## TG 16:0_16:1_22:6

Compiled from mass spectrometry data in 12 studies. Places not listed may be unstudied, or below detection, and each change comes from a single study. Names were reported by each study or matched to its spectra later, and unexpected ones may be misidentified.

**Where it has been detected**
* blood plasma (Mus musculus) — 2 studies
* liver (Mus musculus) — 2 studies
* coelomic fluid (Azumapecten farreri) — 1 study
* PANC-1 cells (Homo sapiens) — 1 study
* skin wound (Mus musculus) — 1 study
* skin (Mus musculus) — 1 study
* colon (Mus musculus) — 1 study
* hepatocytes (Mus musculus) — 1 study
* brain (Mus musculus) — 1 study
* kidney (Mus musculus) — 1 study
* liver (Sus scrofa) — 1 study